== Metabolites in stems of Peucedanum praeruptorum at the vegetative stage (negative-mode LC-MS) ==

Peucedanum praeruptorum is a medicinal Apiaceae plant grown for coumarin-rich roots. Here, stems collected at the vegetative stage were extracted in 70% methanol and analysed by untargeted reverse-phase UPLC-MS/MS in negative ion mode.

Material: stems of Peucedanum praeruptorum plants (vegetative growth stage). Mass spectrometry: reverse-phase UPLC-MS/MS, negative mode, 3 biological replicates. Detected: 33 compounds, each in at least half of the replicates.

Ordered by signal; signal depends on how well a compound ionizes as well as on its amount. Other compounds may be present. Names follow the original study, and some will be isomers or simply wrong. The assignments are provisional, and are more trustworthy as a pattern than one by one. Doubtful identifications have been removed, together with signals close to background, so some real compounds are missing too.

1. Malic acid
2. Mannitol
3. Tyrosine
4. Citric acid
5. Tryptophan
6. Shikimic acid
7. Pantothenic acid
8. Succinic acid
9. Gluconic acid
10. cis-Aconitic acid
11. Uridine
12. 2-Isopropylmalic acid
13. 4-Hydroxybenzoic acid
14. Azelaic acid
15. Guanosine
16. Cryptochlorogenic acid
17. 4-Hydroxybenzaldehyde
18. Phenylpyruvic acid
19. 2-Oxobutanoic acid
20. Scopoletin
21. 3-Hydroxy-3-methylglutaric acid
22. Ribose
23. Aspartic acid
24. 3,5-Dicaffeoylquinic acid
25. Nodakenin
26. UDP-galactose
27. 2-Oxoglutaric acid
28. Protocatechuic acid
29. Malonic acid
30. Abscisic acid
31. Caffeic acid
32. 16-Hydroxyhexadecanoic acid
33. Quercetin 3-O-glucuronide

Malic acid, mannitol, tyrosine and citric acid dominate. Caffeoylquinic acids such as cryptochlorogenic acid and 3,5-dicaffeoylquinic acid are present, along with the coumarins scopoletin and nodakenin.